Metabolites in liver of mice fed a low-fat, low-sucrose control diet

Livers were taken from lean male mice kept on a low-fat, low-sucrose control diet in two feeding studies of an obesity model. The mice were fasted for four or six hours before being killed. The extracts were profiled with an untargeted LC-MS/MS platform that covers amino acids, sugars, nucleotides, cofactors, bile acids, acylcarnitines and diet- or microbe-derived compounds.

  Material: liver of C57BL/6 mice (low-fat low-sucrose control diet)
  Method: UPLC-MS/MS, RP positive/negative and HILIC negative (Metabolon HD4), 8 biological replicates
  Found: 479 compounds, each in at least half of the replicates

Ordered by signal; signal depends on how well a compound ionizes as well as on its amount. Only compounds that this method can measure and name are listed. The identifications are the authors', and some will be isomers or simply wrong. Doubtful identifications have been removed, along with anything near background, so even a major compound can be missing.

Gulonic acid (tentative); Betaine; Alanine; Taurine; Lactic acid; Glutamine; Glutamic acid; Glucose; Nicotinamide; AMP.
Glycerophosphocholine; Malic acid; Glutathione; Carnitine; Creatine; Phosphate; Adenosine; Leucine; Phosphocholine; Citric acid.
Isoleucine; Choline; Proline; Succinic acid; Lysine; Glycine; Tauromuricholic acid; Valine; Phenylalanine; Inosine.
Aspartic acid; Methyl phosphate; Taurocholic acid; Xanthine; Cholesterol; CAR 2:0; Methionine; Ergothioneine; Urea; Threonic acid.
alpha-Tocopherol; Threonine; Glutathione disulfide; Erythronic acid (tentative); Retinol; Ascorbic acid; Fumaric acid; 3-Methylhistidine; Ornithine; 2-Hydroxyglutaric acid.
Histidine; N-Acetylglutamine; CAR 18:1; Ribulonic acid or Xylulonic acid (tentative); N-Acetylglutamic acid; Serine; Tyrosine; Uridine; Asparagine; Glycerol 3-phosphate.
Sulfate (tentative); Hydroxyproline; Allantoin; Tryptophan; Isocitric acid; Deoxycarnitine; Tauro-alpha-muricholic acid; Mannose; Pantetheine 4'-phosphate; 5-Aminovaleric acid betaine.
Glycerophosphoglycerol; Galactonic acid; Citrulline; GMP; ADP; Pantothenic acid; UMP; Glycerophosphoethanolamine; Tauroursodeoxycholic acid; Glucuronic acid.
Anserine; Dimethylglycine; CAR 3:0; Taurodeoxycholic acid: found in 7 of 8; Arabonic acid or Xylonic acid; Taurochenodeoxycholic acid; Guanosine; CAR 16:0; Gluconic acid; Adenine.
Sedoheptulose 7-phosphate; N-Acetylhistidine; NAD+; ADP-ribose; Carnosine; Methylmalonic acid; Phosphoethanolamine; CAR 20:4; Pyroglutamic acid; Hypoxanthine.
2-Hydroxy-3-methylbutyric acid; Guanidinosuccinic acid; Pipecolic acid; Imidazolelactic acid; Dehydroascorbic acid; CAR 16:1 (tentative); Ophthalmic acid; p-Cresol sulfate; CMP; Sedoheptulose.
3-Hydroxybutyrylcarnitine; Cysteine; Aconitic acid; S-Adenosylhomocysteine; 2-Aminoadipic acid; Glyceric acid; CAR 18:2 (tentative); Glutarylcarnitine; 3-Hydroxyadipic acid (tentative); 3-Hydroxy-3-methylglutaric acid.
Fructose; beta-Alanine; Pyruvic acid; Coenzyme A; FAD; Maltose; Glucose 6-phosphate; Creatinine; 1,5-Anhydroglucitol; Oxaloacetic acid: found in 7 of 8.
4-Hydroxyphenyllactic acid; UDP-glucose; IMP; N-Acetylmethionine; Ribonic acid; CAR 18:0; 3-Phosphoglyceric acid; Orotic acid; Maltotriose; Sphingosine.
3-Ureidopropionic acid; 5'-Methylthioadenosine; Pantetheine; 2-Oxoglutaric acid; Dephospho-CoA; gamma-Glu-Cys; CAR 14:1 (tentative); 6-Phosphogluconic acid; Fructose 6-phosphate; Cytidine.
Phenol sulfate; Adenylosuccinic acid; N-Acetylaspartic acid; Ribose 1-phosphate; Mannitol or Sorbitol; 2-Hydroxybutyric acid or 2-Hydroxyisobutyric acid; Thiamine monophosphate; Taurohyodeoxycholic acid; CAR 6:0;DC; 3-Hydroxybutyric acid.
N6,N6,N6-Trimethyllysine; Spermidine; Pimeloylcarnitine or 3-Methyladipoylcarnitine; Thiamine; Thioproline; Ala-Gln; UDP; N-Acetylalanine; 2-Phosphoglyceric acid; Acetylglycine.
beta-Muricholic acid; gamma-Glu-Gly; CAR 4:0; Phenylacetylglycine; CAR 22:1 (tentative); CAR 14:0; N-Acetyl-3-methylhistidine (tentative); Cys-Gly; Hypotaurine; Butyrylglycine.
Glycerol; CAR 18:1;OH; Pyroglutamine (tentative); Hexanoylglycine; myo-Inositol; S-Adenosylmethionine; Indoxyl sulfate; Xanthosine; 1-Methylnicotinamide; N-Acetylleucine.
3-Aminoisobutyric acid; N-Palmitoyltaurine; p-Cresol glucuronide (tentative); Phosphoenolpyruvic acid; N-Acetyltaurine; Equol sulfate; S-Methylglutathione; 1-Methyl-4-imidazoleacetic acid; CAR 3:0;DC; UDP-galactose.
Isovalerylglycine; N-Acetyl-1-methylhistidine (tentative); Uric acid; Saccharopine; Glycerophosphoinositol (tentative); Ribose; N-Acetylglucosamine or N-Acetylgalactosamine; N-Glycolylneuraminic acid; Succinylcarnitine; Cholic acid.
N-Oleoyl taurine; CDP-choline; Uracil; Heme; Oxalic acid; Sarcosine; Gulonolactone; CAR 20:1 (tentative); gamma-Glu-Glu; 2-Hydroxystearic acid.
Maltotetraose; N1-Methyl-2-pyridone-5-carboxamide; gamma-Glu-Val; Guanidoacetic acid; Tricarballylic acid; N-Acetylthreonine; 4-(Methylamino)butanoic acid; gamma-Carboxyglutamic acid; Pyridoxamine; Pterin: found in 7 of 8.
7-Ketodeoxycholic acid; CAR 20:0 (tentative); Campesterol; 4-Guanidinobutanoic acid; Ethylmalonic acid; 3-Hydroxyisobutyric acid; Cystathionine; CAR 16:0;OH; C-Glycosyltryptophan; 3-Hydroxyhexadecanoic acid.
Glutaric acid; CAR 12:0; Ile-Pro; 1-Carboxyethylleucine; Retinal; CAR 12:1; Pseudouridine; 1-Carboxyethylvaline; 13-HODE or 9-HODE; 3-Hydroxybutyrylglycine.
2-Methylcitric acid or Homocitric acid; 1-Pyrroline-5-carboxylic acid; N-Acetylserine; Adenosine 3',5'-diphosphate; Pyridoxal; Valerylglycine; Cysteine-glutathione disulfide; Arabitol or Xylitol; Ribitol; N-Linoleoyltaurine (tentative).
UDP-glucuronic acid; Kynurenine; 2-Hydroxyadipic acid; Taurohyocholic acid (tentative); CAR 20:3 (tentative); 1-Methylhistamine; 5-Aminopentanoic acid: found in 6 of 8; CAR 8:0; CAR 10:1; Methylsuccinic acid.
Pyridoxamine 5'-phosphate; N-Palmitoylglycine; CAR 6:0; N-Acetylphenylalanine; N-Acetylasparagine; CAR 5:0: found in 7 of 8; Bilirubin; CAR 22:0 (tentative); Gly-His; N-Formylmethionine.
N2-Acetyllysine; Sphinganine; CDP-ethanolamine; CAR 10:0; N-Acetylglucosaminylasparagine; Homostachydrine (tentative); 1-Ribosylimidazoleacetic acid (tentative); N1-Acetylspermidine or N8-Acetylspermidine; Malonic acid; Trimethylamine N-oxide.
gamma-Glu-Thr; Mannose 6-phosphate; gamma-Glu-Leu; Serotonin; N-Palmitoleoyltaurine (tentative): found in 7 of 8; CAR 18:3 (tentative); Galactose 1-phosphate; Imidazolepropionic acid; Orotidine; N-Acetylneuraminic acid.
Cytosine; 16-Hydroxyhexadecanoic acid; Argininic acid (tentative); 4-Pyridoxic acid; 4-Hydroxyglutamic acid; Imidazoleacetic acid; Thr-Ile; Leu-Pro; N-Arachidonoyl taurine; Stachydrine.
Capryloylglycine; Indolelactic acid; Riboflavin; Nicotinamide riboside; 3-Hydroxyisovaleric acid; N-Acetylisoleucine; 1-Carboxyethylphenylalanine; Gly-Met; Leu-Gly; Ser-Ser.
Hippuric acid; Ser-His; Taurolithocholic acid; Ala-Thr; 4-Hydroxyphenylpyruvic acid; CAR 20:2 (tentative); Biliverdin; alpha-Muricholic acid; CAR 24:1 (tentative); FMN.
NADH; Isocaproylglycine; Pro-Glu; Methionine sulfoxide; Gly-Asn; Oleoyl-CoA; 2-Hydroxy-3-methylpentanoic acid; Galactosylhydroxylysine; N6-Acetyllysine; Ala-Ala.
Hexadecanedioic acid; Pro-Pro; Homoarginine; Arginine; 1-Carboxyethylisoleucine; 3-Hydroxydodecanoic acid; Sphingadienine; Taurochenodeoxycholic acid sulfate; Tetradecanedioic acid; Adipic acid.
Pyridoxal 5'-phosphate: found in 7 of 8; CAR 17:0 (tentative); Propionyl-CoA; Val-Lys; Propionylglycine; N-Stearoyltaurine; Hercynine (tentative); N-Acetylcitrulline; 7alpha-Hydroxy-3-oxo-4-cholestenoic acid; 15-HETE.
Guanine; Thymidine; beta-Sitosterol: found in 7 of 8; Ala-Lys; Val-Thr; CAR 22:6 (tentative); Dihydrouridine; 3-Hydroxydecanoic acid; Asp-Asp; Ketoleucine.
Maltopentaose; Cholest-4-en-3-one; 12,13-DiHOME; Deoxyuridine; Pro-Gln; Deoxycytidine; gamma-Glu-Ile (tentative); N4-Acetylcytidine; S-Methylmethionine; Ribulose or Xylulose.
Azelaic acid; 3'-AMP; Kynurenic acid; Trigonelline: found in 7 of 8; Guanidinoethyl sulfonate: found in 7 of 8; Corticosterone; CDP; Pro-Hyp: found in 7 of 8; Betaine aldehyde: found in 6 of 8; 2-Methylbutyrylglycine.
Phe-Pro; SPB 16:1;O2 (tentative); O-Sulfotyrosine; Leu-Gln (tentative): found in 6 of 8; N-Acetyltryptophan; N-Acetylglucosamine 1-phosphate; NMN: found in 7 of 8; FA 16:1;DC (tentative); Glycomuricholic acid; N-Acetylvaline.
5-Methyltetrahydrofolic acid; Dihydrobiopterin; N2,N5-Diacetylornithine; Linoleoyl ethanolamide: found in 7 of 8; Ser-Ala: found in 7 of 8; CAR 6:0;OH: found in 5 of 8; gamma-Glu-Gln; N-Acetyltyrosine; Argininosuccinic acid; Val-Gln.
gamma-Tocopherol or beta-Tocopherol: found in 7 of 8; Cysteinesulfinic acid; Acetyl-CoA; Phytosphingosine; Carboxyethyl-GABA: found in 6 of 8; Gly-Gly; Ursodeoxycholic acid; 4-Hydroxynonenal glutathione; N2-Acetylornithine; 2-Hydroxyisocaproic acid.
3-Hydroxysuberic acid; Dihydroorotic acid; Phenyllactic acid; Ile-Gly: found in 7 of 8; 1-Carboxyethyltyrosine; Inositol 1-phosphate; CAR 22:4 (tentative); Xanthurenic acid; CAR 24:0 (tentative); Deoxyinosine.
Phenyl glucuronide: found in 6 of 8; N-Acetylglucosamine 6-phosphate; 19,20-DiHDPA; Phe-Thr; Suberic acid; Glucosamine 6-phosphate; 9,10-DiHOME; 2,3-Dihydroxyisovaleric acid; Glycerophosphoserine (tentative); Homocitrulline.
gamma-Glu-Phe; Biopterin; Dodecanedioic acid; 2-Hydroxydecanoic acid; Glycocholic acid: found in 6 of 8; Octadecenedioic acid (tentative): found in 7 of 8; Cysteic acid; Phe-Ser; Kojibiose; Deoxycholic acid.
Phenylpyruvic acid; Indoleacetylglycine; Glycoursodeoxycholic acid; S1P: found in 5 of 8; Chenodeoxycholic acid; 4-Methylcatechol sulfate; Digalactosylglycerol (tentative); Catechol sulfate: found in 7 of 8; Murideoxycholic acid: found in 7 of 8; N6-Carbamoylthreonyladenosine.
Allantoic acid; Erythritol; Ferulic acid 4-sulfate: found in 6 of 8; GDP: found in 4 of 8; Gly-Val; 2'-O-Methyluridine; 3-Hydroxyhexanoic acid; Sebacic acid: found in 6 of 8; His-Glu: found in 5 of 8; 2-Hydroxycaproic acid: found in 5 of 8.
Sucrose: found in 7 of 8; Indole-3-carboxylic acid; Genistein sulfate (tentative): found in 5 of 8; Taurocholenate sulfate (tentative): found in 4 of 8; 1-Methyladenosine; CMP-N-acetylneuraminic acid; 3-Hydroxypyridine sulfate: found in 5 of 8; 5-Methyluridine: found in 4 of 8; Carbamoylaspartic acid: found in 4 of 8.

Small polar metabolites lead the list, including betaine, alanine, taurine, lactate, glutamine, glutamate and glucose, along with the glutathione and carnitine pools. Tauromuricholic acid is the most prominent bile acid. This fits the mouse liver, which makes muricholates and conjugates its bile acids mainly with taurine.